**Polar metabolites in the liver of vehicle-treated male Wistar rats by GC-MS**

These rats were the untreated comparison group in a study of whether ECa233, a standardized Centella asiatica extract rich in the triterpenoids madecassoside and asiaticoside, protects the liver from rotenone, a mitochondrial complex I inhibitor. They received only the vehicles: oral carboxymethyl cellulose for 20 days and intraperitoneal DMSO in sunflower oil during the final days. Liver was snap-frozen, extracted with acetone and chemically derivatized for untargeted gas chromatography-mass spectrometry, with compounds named by spectral library matching.

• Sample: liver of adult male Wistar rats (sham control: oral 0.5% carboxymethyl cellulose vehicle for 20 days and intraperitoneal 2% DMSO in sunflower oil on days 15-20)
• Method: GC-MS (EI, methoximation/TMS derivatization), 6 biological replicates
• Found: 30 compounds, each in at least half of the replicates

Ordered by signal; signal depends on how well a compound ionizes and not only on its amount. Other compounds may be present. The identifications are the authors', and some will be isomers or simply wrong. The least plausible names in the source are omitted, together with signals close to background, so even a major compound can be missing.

• Lactic acid
• Phosphate
• Pyroglutamic acid
• Urea
• Glycerol
• Glycine
• Succinic acid
• Nicotinamide
• Palmitic acid
• Valine
• Malic acid
• Glutamic acid
• Ribose
• Lysine
• 3-Hydroxybutyric acid
• Glucose
• Isoleucine
• 2-Hydroxybutyric acid
• Ornithine
• Proline
• Phenylalanine
• Inosine
• Myristic acid
• Hypoxanthine
• Threonine
• Fumaric acid
• Methionine
• Cysteine
• Tyrosine
• Taurine

The list is dominated by small polar metabolites typical of liver: lactate, phosphate, urea and ornithine from the urea cycle, TCA cycle acids such as succinate, malate and fumarate, and a range of amino acids. Pyroglutamic acid can partly form from glutamine or glutamate during sample preparation and derivatization, so its rank may not reflect the tissue alone. Detector response after derivatization also varies widely between compounds, so ranks are only a rough guide to relative amounts.